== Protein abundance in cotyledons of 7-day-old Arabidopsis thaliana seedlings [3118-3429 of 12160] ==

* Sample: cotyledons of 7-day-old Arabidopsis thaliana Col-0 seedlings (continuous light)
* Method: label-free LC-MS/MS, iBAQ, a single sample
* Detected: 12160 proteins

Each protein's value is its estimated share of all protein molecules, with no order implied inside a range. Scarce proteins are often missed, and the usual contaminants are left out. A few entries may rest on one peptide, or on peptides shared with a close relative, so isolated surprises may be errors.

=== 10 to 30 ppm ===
Symbol	Accession	Description
AAE1	F4HUK6	Butanoate--CoA ligase AAE1
AAO	Q8LPL3	L-ascorbate oxidase
ABCF5	Q9LV93	ABC transporter F family member 5
ADT2	Q9SSE7	Arogenate dehydratase/prephenate dehydratase 2, chloroplastic
AGD5	Q9FL69	ADP-ribosylation factor GTPase-activating protein AGD5
AGD9	Q9FIQ0	Probable ADP-ribosylation factor GTPase-activating protein AGD9
AIH	Q8GWW7	Agmatine deiminase
AMPD	O80452	AMP deaminase
ANN2	Q9XEE2	Annexin D2
ANN4	Q9ZVJ6	Annexin D4
APL3	P55231	Glucose-1-phosphate adenylyltransferase large subunit 3, chloroplastic
APY2	Q9SPM5	Apyrase 2
ARL8B	Q93Y31	ADP-ribosylation factor-like protein 8b
ASB1	Q42565	Anthranilate synthase beta subunit 1, chloroplastic
ASNAP2	Q9SPE6	Alpha-soluble NSF attachment protein 2
AT14A	AT3G28300	
At1g07645	AT1G07645	DSI-1VOC
At1g08160	Q8VZ13	Uncharacterized protein At1g08160
AT1G20225	AT1G20225	
At1g26761	AT1G26761	Arabinanase/levansucrase/invertase
At1g28580	Q9FXJ2	GDSL esterase/lipase At1g28580
At1g28600	Q94F40	GDSL esterase/lipase At1g28600
At1g29040	AT1G29040	50S ribosomal protein L34
At1g29370	AT1G29370	GBF-interacting protein 1 N-terminal domain-containing protein
At1g29840	AT1G29840	Alpha/beta-Hydrolases superfamily protein
At1g32520	AT1G32520	Uncharacterized protein At1g32520
AT1G36390	AT1G36390	
At1g36730	Q9C8F1	Probable eukaryotic translation initiation factor 5-1
At1g44920	AT1G44920	T12C22.21 protein
At1g50575	AT1G50575	(thale cress) hypothetical protein
At1g51730	AT1G51730	Ubiquitin-conjugating enzyme family protein
At1g61730	Q9SYA9	Probable transcription factor At1g61730
At1g66520	AT1G66520	Methionyl-tRNA formyltransferase, mitochondrial
At1g66680	AT1G66680	AR401
At1g67680	AT1G67680	Signal recognition particle subunit SRP72
At1g68730	AT1G68730	DNL-type domain-containing protein
At1g69030	AT1G69030	BSD domain-containing protein
At1g69250	AT1G69250	Uncharacterized protein
AT1G70200	AT1G70200	
At1g71810	Q94BU1	Uncharacterized aarF domain-containing protein kinase At1g71810, chloroplastic
At1g75220	Q9FRL3	Sugar transporter ERD6-like 6
At1g79260	O64527	Peroxynitrite isomerase Rv2717c
At2g03640	AT2G03640	At2g03640
AT2G04280	AT2G04280	
At2g05310	AT2G05310	Transmembrane protein
At2g07360	AT2G07360	Uncharacterized protein At2g07360
At2g16940	AT2G16940	At2g16940
At2g18510	AT2G18510	Splicing factor 3B subunit 4
At2g20940	AT2G20940	DUF1279 domain-containing protein
At2g22400	AT2G22400	Uncharacterized protein At2g22400
At2g25310	AT2G25310	ER membrane protein complex subunit-like protein (DUF2012)
At2g25430	Q8LF20	Putative clathrin assembly protein At2g25430
At2g29320	Q9ZW15	Tropinone reductase homolog At2g29320
At2g31240	AT2G31240	Putative kinesin light chain
At2g32580	AT2G32580	Transmembrane protein, putative (DUF1068)
At2g34810	O64745	Berberine bridge enzyme-like 16
At2g34970	AT2G34970	Translation initiation factor eIF2B subunit epsilon
At2g35605	AT2G35605	(thale cress) hypothetical protein
At2g38770	AT2G38770	Uncharacterized protein At2g38770
At2g39670	AT2G39670	Radical SAM superfamily protein
At2g40730	AT2G40730	CTEXP
At2g42975	AT2G42975	(thale cress) hypothetical protein
At2g44870	AT2G44870	Expressed protein
At2g45060	AT2G45060	Alanine-tRNA ligase
AT2G47960	AT2G47960	
At3g01130	AT3G01130	ATP synthase E chain
At3g01660	AT3G01660	At3g01660
At3g01980	AT3G01980	NAD(P)-binding Rossmann-fold superfamily protein
At3g02740	AT3G02740	Peptidase A1 domain-containing protein
At3g02770	Q9M8R9	Putative 4-hydroxy-4-methyl-2-oxoglutarate aldolase 1
At3g02880	Q9M8T0	Probable inactive receptor kinase At3g02880
At3g05280	AT3G05280	Protein YIP
At3g07300	AT3G07300	Translation initiation factor eIF2B subunit beta
AT3G08600	AT3G08600	
At3g10840	AT3G10840	Alpha/beta-Hydrolases superfamily protein
AT3G13000	AT3G13000	
At3g13800	AT3G13800	At3g13800
At3g15020	Q9LKA3	Malate dehydrogenase 2, mitochondrial
At3g15450	AT3G15450	Aluminum induced protein with YGL and LRDR motifs
At3g15680	AT3G15680	At3g15680
AT3G15690	AT3G15690	
At3g16230	AT3G16230	AT3G16230 protein
At3g16760	AT3G16760	At3g16760
At3g19870	AT3G19870	AP-5 complex subunit beta-like protein
At3g22520	AT3G22520	DUF7081 domain-containing protein
At3g44380	AT3G44380	Water stress and hypersensitive response domain-containing protein
At3g45190	AT3G45190	SIT4 phosphatase-associated family protein
At3g45770	Q8LCU7	Enoyl-[acyl-carrier-protein] reductase, mitochondrial
At3g47000	AT3G47000	Glycosyl hydrolase family protein
At3g49140	Q0WMN5	Uncharacterized protein At3g49140
At3g51050	AT3G51050	FG-GAP repeat-containing protein
At3g55140	AT3G55140	Pectate lyase
At3g57990	AT3G57990	Uncharacterized protein
At3g58450	AT3G58450	(thale cress) hypothetical protein
At3g59630	AT3G59630	2-(3-amino-3-carboxypropyl)histidine synthase subunit 2
At3g62820	AT3G62820	Pectinesterase inhibitor domain-containing protein
At4g00090	AT4G00090	AT4g00090/F6N15_8
At4g02860	AT4G02860	Uncharacterized protein At4g02860
At4g12310	AT4G12310	CYP706A5
AT4G14420	AT4G14420	
At4g14930	AT4G14930	(thale cress) hypothetical protein
AT4G16200	AT4G16200	
At4g18930	O04147	Cyclic phosphodiesterase
At4g21660	AT4G21660	Spliceosome associated protein-like
At4g23620	AT4G23620	Ribosomal protein L25/Gln-tRNA synthetase, anti-codon-binding domain-containing protein
At4g26210	AT4G26210	Copia-like retroelement pol polyprotein
At4g26870	Q8H104	Aspartate--tRNA ligase 1, cytoplasmic
At4g27640	AT4G27640	AT4G27640 protein
At4g28740	AT4G28740	LOW PSII ACCUMULATION-like protein
At4g32130	Q8VY97	ER membrane protein complex subunit 7 homolog
At4g34150	AT4G34150	At4g34150
AT4G38350	AT4G38350	
AT4G39040	AT4G39040	
At5g03905	Q8LCY2	Iron-sulfur assembly protein IscA-like 2, mitochondrial
At5g04885	AT5G04885	Uncharacterized protein At5g04885
At5g05710	AT5G05710	PH domain-containing protein
At5g06110	AT5G06110	Cell division related protein-like
AT5G06260	AT5G06260	
At5g06660	AT5G06660	Calcium load-activated calcium channel
At5g11280	AT5G11280	(thale cress) hypothetical protein
At5g15910	AT5G15910	NAD(P)-binding Rossmann-fold superfamily protein
At5g16040	AT5G16040	At5g16040
At5g18400	Q8L7Z3	Anamorsin homolog
At5g23250	Q8LAD2	Succinate--CoA ligase [ADP-forming] subunit alpha-2, mitochondrial
At5g41050	AT5G41050	(thale cress) hypothetical protein
At5g42220	AT5G42220	AT5g42220/K5J14_2
At5g42850	Q9FMN4	Thioredoxin-like protein Clot
At5g46070	AT5G46070	Uncharacterized protein At5g46070
AT5G47860	AT5G47860	
At5g48900	Q93WF1	Probable pectate lyase 20
At5g50100	Q8W485	Uncharacterized protein At5g50100, chloroplastic
At5g51830	Q9FLH8	Probable fructokinase-7
At5g58030	AT5G58030	Trafficking protein particle complex subunit
At5g58090	Q93Z08	Glucan endo-1,3-beta-glucosidase 6
At5g61240	AT5G61240	Cf-5 disease resistance protein-like
At5g64816	Q8L8Q8	Uncharacterized protein At5g64816
At5g65250	AT5G65250	Transmembrane protein
At5g66290	AT5G66290	BLOC-1-related complex subunit 5
At5g67490	AT5G67490	Succinate dehydrogenase assembly factor 4, mitochondrial
At5g67630	AT5G67630	RuvB-like helicase
ATP4	Q04613	ATP synthase protein MI25
ATS3A	Q681K2	Embryo-specific protein ATS3A
AVPL1	Q56ZN6	Pyrophosphate-energized membrane proton pump 2
AXR4	Q9FZ33	Protein AUXIN RESPONSE 4
B'KAPPA	Q93YV6	Serine/threonine protein phosphatase 2A 57 kDa regulatory subunit B' kappa isoform
BGLU16	Q9M1D0	Beta-glucosidase 16
BIG3	Q9LPC5	Brefeldin A-inhibited guanine nucleotide-exchange protein 3
BOLA2	Q9FIC3	Protein BOLA2
BRO1	F4HXZ1	Vacuolar-sorting protein BRO1
CAND1	Q8L5Y6	Cullin-associated NEDD8-dissociated protein 1
CARK1	Q9LUT0	Receptor-like cytoplasmic kinase 1
CATHB3	Q94K85	Cathepsin B-like protease 3
CBSCBSPB3	Q9LF97	CBS domain-containing protein CBSCBSPB3
CBSCBSPB4	AT5G50640	
CCB4	Q6NQK9	Protein COFACTOR ASSEMBLY OF COMPLEX C SUBUNIT B CCB4, chloroplastic
CCR4-1	Q8W0Z9	Carbon catabolite repressor protein 4 homolog 1
CCR4-4	A8MS41	Carbon catabolite repressor protein 4 homolog 4
CCS1	Q9XIA4	Cytochrome c biogenesis protein CCS1, chloroplastic
CEP1	Q9FGR9	KDEL-tailed cysteine endopeptidase CEP1
CESA3	Q941L0	Cellulose synthase A catalytic subunit 3 [UDP-forming]
CHX6b	P0CG16	Cation/H(+) antiporter 6B
CLSC5	Q8RWB7	Probable methyltransferase At1g29790
COG0212	Q9SRE0	5-formyltetrahydrofolate cyclo-ligase-like protein COG0212
CuAOzeta	Q8L866	Amine oxidase [copper-containing] zeta, peroxisomal
CYP79F1	Q949U1	Dihomomethionine N-hydroxylase
DAPB3	Q9FJ82	Dihydrodipicolinate reductase-like protein CRR1, chloroplastic
DIR14	Q9T019	Dirigent protein 14
DMP2	Q9LVF1	Protein DMP2
DRP3A	Q8S944	Dynamin-related protein 3A
EBM	Q75W54	Mannosylglycoprotein endo-beta-mannosidase
EIF4B2	Q9SAD7	Eukaryotic translation initiation factor 4B2
EMB2731	Q9FG71	ER membrane protein complex subunit 8/9 homolog
emb2742	AT3G12670	
ENT1	Q8VXY7	Equilibrative nucleotide transporter 1
ERD6	O04036	Sugar transporter ERD6
EXPA5	Q38864	Expansin-A5
FBN5	Q5M755	Fibrillin-5, chloroplastic
FLK	Q9SR13	Flowering locus K homology domain
FOLB1	Q9SF23	Dihydroneopterin aldolase 1
FTSH9	Q9FIM2	ATP-dependent zinc metalloprotease FTSH 9, chloroplastic
GAUT9	Q9FWA4	Probable galacturonosyltransferase 9
GET3D	Q6DYE4	ATPase GET3D, chloroplastic
GGP3	Q9M0A5	Gamma-glutamyl peptidase 3
GLCAK1	Q93ZC9	Glucuronokinase 1
GLTP1	O22797	Glycolipid transfer protein 1
GPAT8	Q5XF03	Probable glycerol-3-phosphate acyltransferase 8
GPX5	Q9LYB4	Probable glutathione peroxidase 5
GRXS15	Q8LBK6	Monothiol glutaredoxin-S15, mitochondrial
GSTU16	Q9XIF8	Glutathione S-transferase U16
HIPP39	O03982	Heavy metal-associated isoprenylated plant protein 39
HIR1	Q9FM19	Hypersensitive-induced response protein 1
HIR2	Q9CAR7	Hypersensitive-induced response protein 2
HSP90-1	P27323	Heat shock protein 90-1
I-2	Q9LTK0	Protein phosphatase inhibitor 2
IBR3	Q8RWZ3	Probable acyl-CoA dehydrogenase IBR3
IGMT5	Q9SRD4	Indole glucosinolate O-methyltransferase 5
IQD31	Q8L4D8	Protein IQ-DOMAIN 31
ISA3	Q9M0S5	Isoamylase 3, chloroplastic
KIN14B	Q9FKP4	Kinesin-like protein KIN-14B
KING1	Q8LBB2	SNF1-related protein kinase regulatory subunit gamma-1
LA1	Q93ZV7	La protein 1
LACS2	Q9XIA9	Long chain acyl-CoA synthetase 2
LCAT1	Q9FZI8	Lecithin-cholesterol acyltransferase-like 1
LCB1	Q94IB8	Long chain base biosynthesis protein 1
LPPG	Q6NLA5	Lipid phosphate phosphatase gamma
LPR2	Q949X9	Multicopper oxidase LPR2
LRK10L-2.6	D7SFH9	Protein SUPPRESSOR OF NPR1-1 CONSTITUTIVE 4
LSM6B	O22823	Sm-like protein LSM36B
LYSA1	Q949X7	Diaminopimelate decarboxylase 1, chloroplastic
MAEA	Q9M2V9	Protein MAEA homolog
MAPDA	Q8LPL7	N6-mAMP deaminase
MINE1	Q9C4Z7	Cell division topological specificity factor homolog, chloroplastic
MKK1	Q94A06	Mitogen-activated protein kinase kinase 1
MSR2	Q0WPA5	Protein MANNAN SYNTHESIS-RELATED 2
MSRA3	Q9LY14	Peptide methionine sulfoxide reductase A3
MSRB3	Q9M0Z6	Peptide methionine sulfoxide reductase B3
MSRB5	Q9ZS91	Peptide methionine sulfoxide reductase B5
MTK	Q9C6D2	Methylthioribose kinase
NADK2	Q9C5W3	NAD kinase 2, chloroplastic
ndhD	P26288	NAD(P)H-quinone oxidoreductase chain 4, chloroplastic
NHL10	Q9SJ52	NDR1/HIN1-like protein 10
NIFU3	Q84RQ7	NifU-like protein 3, chloroplastic
NOA1	Q66GP9	NO-associated protein 1, chloroplastic/mitochondrial
NPF8.1	Q9M390	Protein NRT1/ PTR FAMILY 8.1
NPF8.3	P46032	Protein NRT1/ PTR FAMILY 8.3
NRPB8A	O81097	DNA-directed RNA polymerases II and V subunit 8A
NTF2	Q9FME2	Nuclear transport factor 2
NUDT26	Q9CAF2	Nudix hydrolase 26, chloroplastic
NUP50A	Q9C829	Nuclear pore complex protein NUP50A
ORRM2	Q9FIU6	Organelle RRM domain-containing protein 2, mitochondrial
PABN2	Q9FJN9	Polyadenylate-binding protein 2
PAO5	Q9SU79	Probable polyamine oxidase 5
PCK2	B5X574	Phosphoenolpyruvate carboxykinase (ATP) 2
PCNA2	Q9ZW35	Proliferating cell nuclear antigen 2
PDCB3	Q9FZ86	PLASMODESMATA CALLOSE-BINDING PROTEIN 3
PDIL1-3	Q8VX13	Protein disulfide isomerase-like 1-3
PDS5A	B6EUB3	Sister chromatid cohesion protein PDS5 homolog A
PDX12	Q9ZNR6	Pyridoxal 5'-phosphate synthase-like subunit PDX1.2
PER71	Q43387	Peroxidase 71
PERK1	Q9LV48	Proline-rich receptor-like protein kinase PERK1
PEX4	Q8LGF7	Protein PEROXIN-4
PEX5	Q9FMA3	Peroxisome biogenesis protein 5
PGLP2	Q8GWU0	Phosphoglycolate phosphatase 2
PIMT1	Q42539	Protein-L-isoaspartate O-methyltransferase 1
PP16-2	Q9C8S6	16 kDa phloem protein 2
PRL1	Q42384	Protein pleiotropic regulatory locus 1
PRMT14	A3KPF2	Probable histone-arginine methyltransferase 1.4
PRP39-1	Q93ZR3	Pre-mRNA-processing factor 39-1
PRP4	Q9T0I5	Proline-rich protein 4
PRS3	Q93Z66	Ribose-phosphate pyrophosphokinase 3, chloroplastic
PSA2	O64750	Protein PHOTOSYSTEM I ASSEMBLY 2, chloroplastic
PSY1	P37271	Phytoene synthase 1, chloroplastic
PTI12	O49339	PTI1-like tyrosine-protein kinase 2
PUMPKIN	Q9LSA9	Uridylate kinase PUMPKIN, chloroplastic
PUX10	Q9M0N1	Plant UBX domain-containing protein 10
PUX8	F4JPR7	Plant UBX domain-containing protein 8
PVA13	Q84WW5	Vesicle-associated protein 1-3
PYRD	P32746	Dihydroorotate dehydrogenase (quinone), mitochondrial
RABD2A	P28188	Ras-related protein RABD2a
RABF2B	Q9SN68	Ras-related protein RABF2b
RAF24	O64768	RAF-like serine/threonine-protein kinase 24
RAR1	Q9SE33	Cysteine and histidine-rich domain-containing protein RAR1
RBL9	Q9FFX0	RHOMBOID-like protein 9, chloroplastic
RBP47B'	Q8VXZ9	Polyadenylate-binding protein RBP47B'
RECA	Q39199	DNA repair protein recA homolog 1, chloroplastic
RH22	Q944S1	DEAD-box ATP-dependent RNA helicase 22
RLP51	Q9SN38	Receptor-like protein 51
RPL10A	Q93VT9	Large ribosomal subunit protein uL16z
RPL17A	Q93VI3	Large ribosomal subunit protein uL22z
RPL7D	Q9LHP1	Large ribosomal subunit protein uL30w
RPP8	Q8W4J9	Disease resistance protein RPP8
RPS26C	Q9LYK9	Small ribosomal subunit protein eS26x
RS41	P92966	Serine/arginine-rich splicing factor RS41
RTNLB4	Q9FFS0	Reticulon-like protein B4
SAC7	Q9C5G5	Phosphoinositide phosphatase SAC7
SAT3	Q39218	Serine acetyltransferase 3, mitochondrial
SCE1	Q42551	SUMO-conjugating enzyme SCE1
SCPL42	Q9FH05	Serine carboxypeptidase-like 42
SCPL48	Q56WF8	Serine carboxypeptidase-like 48
SE	Q9ZVD0	Serrate RNA effector molecule
SEC23B	Q8H0S3	Protein transport protein SEC23 B
SLP1	Q8L774	Shewanella-like protein phosphatase 1
SLY1	Q9SL48	SEC1 family transport protein SLY1
SNF4	Q944A6	Sucrose nonfermenting 4-like protein
SR34A	A2RVS6	Serine/arginine-rich splicing factor SR34A
SRP-54C	P49967	Signal recognition particle subunit SRP54 3
SSL11	P92976	Protein STRICTOSIDINE SYNTHASE-LIKE 11
SYP121	Q9ZSD4	Syntaxin-121
TIC21	Q9SHU7	Protein TIC 21, chloroplastic
TIM17-2	Q9SP35	Mitochondrial import inner membrane translocase subunit TIM17-2
TIP41L	Q8VXY4	TIP41-like protein
TMK4	Q9LK43	Receptor-like kinase TMK4
TMN8	F4KIB2	Transmembrane 9 superfamily member 8
TOM2AH2	Q93XY5	Tetraspanin-18
TPLATE	F4J8D3	Protein TPLATE
TPS1	Q9SYM4	Alpha,alpha-trehalose-phosphate synthase [UDP-forming] 1
TRM9	Q94A09	tRNA (carboxymethyluridine(34)-5-O)-methyltransferase
TRPA1	O22765	Tryptophan synthase alpha chain
TTG1	Q9XGN1	Protein TRANSPARENT TESTA GLABRA 1
UBC3	P42746	Ubiquitin-conjugating enzyme E2 3
UBC35	Q94A97	Ubiquitin-conjugating enzyme E2 35
UBP1A	Q9SYG4	Oligouridylate-binding protein 1A
UGD4	Q9FM01	UDP-glucose 6-dehydrogenase 4
UGT72B3	Q9LNI1	UDP-glycosyltransferase 72B3
UGT76C2	Q9FIA0	UDP-glycosyltransferase 76C2
UGT76E11	Q9SNB1	UDP-glycosyltransferase 76E11
UGT80B1	Q9XIG1	Sterol 3-beta-glucosyltransferase UGT80B1
UGT85A1	Q9SK82	UDP-glycosyltransferase 85A1
VPS11	Q9SJ40	Vacuolar protein-sorting-associated protein 11 homolog
VSR1	P93026	Vacuolar-sorting receptor 1
WDL5	Q94C48	Protein WVD2-like 5
XTH28	Q38909	Probable xyloglucan endotransglucosylase/hydrolase protein 28